== Annotated metabolites in dried leaves of Lychnophora salicifolia ==

Leaves of Lychnophora salicifolia, a shrub of the Brazilian campos rupestres in the tribe Vernonieae of the daisy family (Asteraceae), were air-dried, extracted with aqueous ethanol and defatted with hexane. The extract was profiled by liquid chromatography with high-resolution Orbitrap mass spectrometry in a screen for inhibitors of Leishmania major dihydroorotate dehydrogenase, an enzyme of pyrimidine synthesis. Names were assigned against an in-house Asteraceae library and are mostly tentative.

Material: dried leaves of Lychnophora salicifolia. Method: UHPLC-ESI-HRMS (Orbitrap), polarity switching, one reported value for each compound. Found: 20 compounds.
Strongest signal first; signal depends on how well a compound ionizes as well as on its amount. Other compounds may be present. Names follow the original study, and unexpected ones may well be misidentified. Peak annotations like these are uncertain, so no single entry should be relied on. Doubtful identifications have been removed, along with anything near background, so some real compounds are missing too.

Quinic acid; 3,5-Dicaffeoylquinic acid; Cryptochlorogenic acid; Vicenin 2; 4,5-Dicaffeoylquinic acid; Luteolin; 2-Oxo-8b-methacryloyloxy-guaia-3,10(14),11(13)-trien-6a,12-olide; Tiliroside; 5-O-Feruloylquinic acid; Hispidulin; Methyl 5-O-caffeoylquinate; Isorhamnetin.
Quercetin; Rutin; 3,4,5-Tricaffeoylquinic acid; 5-Caffeoylquinic acid; Astragalin; Coumaric acid; Hesperetin; Ferulic acid.

Besides quinic acid and its caffeoyl esters, which include a tricaffeoylquinic acid, a guaianolide sesquiterpene lactone carrying a methacryloyl ester appears; sesquiterpene lactones of this kind are characteristic of Lychnophora. Positions of the caffeoyl groups in the dicaffeoylquinic acids are tentative, since the isomers share a mass.